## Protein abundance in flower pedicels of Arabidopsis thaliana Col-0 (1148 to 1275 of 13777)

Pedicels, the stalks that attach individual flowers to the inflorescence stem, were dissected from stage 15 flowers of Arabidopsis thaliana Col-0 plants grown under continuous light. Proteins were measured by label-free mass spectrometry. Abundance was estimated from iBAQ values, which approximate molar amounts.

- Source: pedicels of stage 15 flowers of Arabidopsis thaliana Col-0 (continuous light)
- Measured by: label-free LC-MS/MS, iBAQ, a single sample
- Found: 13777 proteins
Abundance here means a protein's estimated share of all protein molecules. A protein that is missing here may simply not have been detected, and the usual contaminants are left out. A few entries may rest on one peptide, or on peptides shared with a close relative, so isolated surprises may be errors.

| Rank | Symbol | Name | Share (%) |
| --- | --- | --- | --- |
| 1148 | NOP56 |  | 0.016 |
| 1149 | RGP1 | UDP-arabinopyranose mutase 1 | 0.016 |
| 1150 | At1g32220 | Uncharacterized protein At1g32220, chloroplastic | 0.016 |
| 1151 | At5g11770 | NADH dehydrogenase [ubiquinone] iron-sulfur protein 7, mitochondrial | 0.016 |
| 1152 | PAB4 | Polyadenylate-binding protein 4 | 0.016 |
| 1153 | At1g14450 | NADH dehydrogenase [ubiquinone] 1 beta subcomplex subunit 3-B | 0.016 |
| 1154 | RD19A | Cysteine protease RD19A | 0.016 |
| 1155 | clpP1 | Chloroplastic ATP-dependent Clp protease proteolytic subunit 1 | 0.016 |
| 1156 | GHS1 |  | 0.016 |
| 1157 | AGAL1 | Alpha-galactosidase 1 | 0.016 |
| 1158 | RPN12A | 26S proteasome non-ATPase regulatory subunit 8 homolog A | 0.016 |
| 1159 | AT5G16660 |  | 0.016 |
| 1160 | At4g21580 | Enoyl reductase (ER) domain-containing protein | 0.016 |
| 1161 | GLP4 | Germin-like protein subfamily 2 member 1 | 0.016 |
| 1162 | APT1 | Adenine phosphoribosyltransferase 1, chloroplastic | 0.016 |
| 1163 | AT5G08540 |  | 0.016 |
| 1164 | AMI1 | Amidase 1 | 0.015 |
| 1165 | EXPA3 | Expansin-A3 | 0.015 |
| 1166 | VSR4 | Vacuolar-sorting receptor 4 | 0.015 |
| 1167 | DHAD | Dihydroxy-acid dehydratase, chloroplastic | 0.015 |
| 1168 | XTH6 | Probable xyloglucan endotransglucosylase/hydrolase protein 6 | 0.015 |
| 1169 | DEGP2 | Protease Do-like 2, chloroplastic | 0.015 |
| 1170 | UBC2 | Ubiquitin-conjugating enzyme E2 2 | 0.015 |
| 1171 | CLPB3 | Chaperone protein ClpB3, chloroplastic | 0.015 |
| 1172 | At3g17940 | Aldose 1-epimerase | 0.015 |
| 1173 | At5g66420 | AT5g66420/K1F13_7 | 0.015 |
| 1174 | APM1 | Aminopeptidase M1 | 0.015 |
| 1175 | At1g07440 | Tropinone reductase homolog At1g07440 | 0.015 |
| 1176 | At2g34040 | Apoptosis inhibitory protein 5 (API5) | 0.015 |
| 1177 | PSRP6 | Large ribosomal subunit protein cL38 | 0.015 |
| 1178 | AIG2LB | AIG2-like protein B | 0.015 |
| 1179 | SCP2 | Sterol carrier protein 2 | 0.015 |
| 1180 | Y14 | RNA-binding protein Y14 | 0.015 |
| 1181 | DIT1 | Dicarboxylate transporter 1, chloroplastic | 0.015 |
| 1182 | TIC62 | Protein TIC 62, chloroplastic | 0.015 |
| 1183 | At5g51950 | Uncharacterized protein At5g51950 | 0.015 |
| 1184 | SEC13B | Protein transport protein SEC13 homolog B | 0.015 |
| 1185 | NAD-ME2 | NAD-dependent malic enzyme 2, mitochondrial | 0.015 |
| 1186 | GDPDL3 | Glycerophosphodiester phosphodiesterase GDPDL3 | 0.015 |
| 1187 | At2g33845 | Expressed protein | 0.015 |
| 1188 | NAD-ME1 | NAD-dependent malic enzyme 1, mitochondrial | 0.015 |
| 1189 | NDPK2 | Nucleoside diphosphate kinase II, chloroplastic | 0.015 |
| 1190 | TMN1 | Transmembrane 9 superfamily member 1 | 0.015 |
| 1191 | At4g18810 | NAD(P)-binding Rossmann-fold superfamily protein | 0.015 |
| 1192 | HISN1B | ATP phosphoribosyltransferase 2, chloroplastic | 0.015 |
| 1193 | NRP1 | NAP1-related protein 1 | 0.015 |
| 1194 | MBD10 | Methyl-CpG-binding domain-containing protein 10 | 0.015 |
| 1195 | ALATS | Alanine--tRNA ligase | 0.015 |
| 1196 | At1g31850 | Probable methyltransferase PMT20 | 0.015 |
| 1197 | NADP-ME2 | NADP-dependent malic enzyme 2 | 0.015 |
| 1198 | ATSEH |  | 0.015 |
| 1199 | At1g06550 | 3-hydroxyisobutyryl-CoA hydrolase-like protein 5 | 0.015 |
| 1200 | AT1G29250 |  | 0.015 |
| 1201 | PRP19B | Pre-mRNA-processing factor 19 homolog 2 | 0.015 |
| 1202 | PATL2 | Patellin-2 | 0.015 |
| 1203 | IMDH1 | 3-isopropylmalate dehydrogenase 1, chloroplastic | 0.015 |
| 1204 | GAMMACA1 | Gamma carbonic anhydrase 1, mitochondrial | 0.015 |
| 1205 | RPL10AB | Large ribosomal subunit protein uL1y | 0.015 |
| 1206 | BAM2 | Beta-amylase 2, chloroplastic | 0.015 |
| 1207 | RPS26C | Small ribosomal subunit protein eS26x | 0.015 |
| 1208 | At5g12120 | (thale cress) hypothetical protein | 0.015 |
| 1209 | RPN10 | 26S proteasome non-ATPase regulatory subunit 4 homolog | 0.015 |
| 1210 | RPN3A | 26S proteasome non-ATPase regulatory subunit 3 homolog A | 0.015 |
| 1211 | RAD52-2 | DNA repair RAD52-like protein 2, chloroplastic | 0.015 |
| 1212 | UP3 | Stress-response A/B barrel domain-containing protein UP3 | 0.015 |
| 1213 | PDCB1 | PLASMODESMATA CALLOSE-BINDING PROTEIN 1 | 0.015 |
| 1214 | XCP2 | Cysteine protease XCP2 | 0.015 |
| 1215 | GSDA | Guanosine deaminase | 0.015 |
| 1216 | EIF4A3 | Eukaryotic initiation factor 4A-III homolog | 0.015 |
| 1217 | At2g26470 | Uncharacterized protein At2g26470 | 0.015 |
| 1218 | SQD1 | UDP-sulfoquinovose synthase, chloroplastic | 0.015 |
| 1219 | At5g03660 | Uncharacterized protein | 0.015 |
| 1220 | At5g18800 | NADH dehydrogenase [ubiquinone] 1 alpha subcomplex subunit 8-B | 0.015 |
| 1221 | PNSL4 | Photosynthetic NDH subunit of lumenal location 4, chloroplastic | 0.015 |
| 1222 | RAD23C | Ubiquitin receptor RAD23c | 0.015 |
| 1223 | At5g66530 | glucose-6-phosphate 1-epimerase | 0.015 |
| 1224 | AT5G46020 |  | 0.015 |
| 1225 | At5g43830 | DUF3700 domain-containing protein | 0.015 |
| 1226 | SBTI1.1 | Subtilisin-like protease SBT1.1 | 0.015 |
| 1227 | CDI | Protein CDI | 0.015 |
| 1228 | TIF3C1 | Eukaryotic translation initiation factor 3 subunit C | 0.014 |
| 1229 | At5g08180 | H/ACA ribonucleoprotein complex subunit 2-like protein | 0.014 |
| 1230 | At4g29680 | Alkaline-phosphatase-like family protein | 0.014 |
| 1231 | NSF | Vesicle-fusing ATPase | 0.014 |
| 1232 | GEP | Probable glutamyl endopeptidase, chloroplastic | 0.014 |
| 1233 | CLPR1 | ATP-dependent Clp protease proteolytic subunit-related protein 1, chloroplastic | 0.014 |
| 1234 | At2g27730 | Uncharacterized protein At2g27730, mitochondrial | 0.014 |
| 1235 | QCR9 | Cytochrome b-c1 complex subunit 9, mitochondrial | 0.014 |
| 1236 | CYS6 | Cysteine proteinase inhibitor 6 | 0.014 |
| 1237 | At5g12950 | Proline-tRNA ligase (DUF1680) | 0.014 |
| 1238 | RSZ21 | Serine/arginine-rich splicing factor RSZ21 | 0.014 |
| 1239 | ASP3 | Aspartate aminotransferase 3, chloroplastic | 0.014 |
| 1240 | LAP2 | Leucine aminopeptidase 2, chloroplastic | 0.014 |
| 1241 | AT5G60160 |  | 0.014 |
| 1242 | CYP37 | Peptidyl-prolyl cis-trans isomerase CYP37, chloroplastic | 0.014 |
| 1243 | ACLB-1 | ATP-citrate synthase beta chain protein 1 | 0.014 |
| 1244 | At4g13200 | Uncharacterized protein At4g13200, chloroplastic | 0.014 |
| 1245 | RPL24A | Large ribosomal subunit protein eL24z | 0.014 |
| 1246 | AT5G56350 |  | 0.014 |
| 1247 | GRXS16 | Bifunctional monothiol glutaredoxin-S16, chloroplastic | 0.014 |
| 1248 | At1g65270 | ER membrane protein complex subunit 10 | 0.014 |
| 1249 | IAR4 | Pyruvate dehydrogenase E1 component subunit alpha-2, mitochondrial | 0.014 |
| 1250 | TIR | Toll/interleukin-1 receptor-like protein | 0.014 |
| 1251 | NLP3 | Omega-amidase, chloroplastic | 0.014 |
| 1252 | SSU3 | 3-isopropylmalate dehydratase small subunit 3 | 0.014 |
| 1253 | AT3G07480 |  | 0.014 |
| 1254 | At2g33220 | NADH dehydrogenase [ubiquinone] 1 alpha subcomplex subunit 13-B | 0.014 |
| 1255 | GAUT13 | Probable galacturonosyltransferase 13 | 0.014 |
| 1256 | RAD23D | Ubiquitin receptor RAD23d | 0.014 |
| 1257 | VHA-d2 | V-type proton ATPase subunit d2 | 0.014 |
| 1258 | AIP1-2 | Actin-interacting protein 1-2 | 0.014 |
| 1259 | At2g05830 | Methylthioribose-1-phosphate isomerase | 0.014 |
| 1260 | DRP2B | Dynamin-2B | 0.014 |
| 1261 | SEC23F | Protein transport protein SEC23 F | 0.014 |
| 1262 | At1g48750 | (thale cress) hypothetical protein | 0.014 |
| 1263 | BCAT3 | Branched-chain-amino-acid aminotransferase 3, chloroplastic | 0.014 |
| 1264 | At5g45950 | GDSL esterase/lipase At5g45950 | 0.014 |
| 1265 | FUM1 | Fumarate hydratase 1, mitochondrial | 0.014 |
| 1266 | At5g20060 | Alpha/beta-Hydrolases superfamily protein | 0.014 |
| 1267 | COR15A | Protein COLD-REGULATED 15A, chloroplastic | 0.014 |
| 1268 | UBP1C | Oligouridylate-binding protein 1C | 0.014 |
| 1269 | STR1 | Thiosulfate/3-mercaptopyruvate sulfurtransferase 1, mitochondrial | 0.014 |
| 1270 | SS1 | Starch synthase 1, chloroplastic/amyloplastic | 0.014 |
| 1271 | PLDDELTA | Phospholipase D delta | 0.014 |
| 1272 | PHOS32 | Universal stress protein PHOS32 | 0.014 |
| 1273 | HCF244 | Protein HIGH CHLOROPHYLL FLUORESCENCE PHENOTYPE 244, chloroplastic | 0.014 |
| 1274 | At5g08100 | Isoaspartyl peptidase/L-asparaginase 1 | 0.014 |
| 1275 | MVD1 | Diphosphomevalonate decarboxylase MVD1, peroxisomal | 0.014 |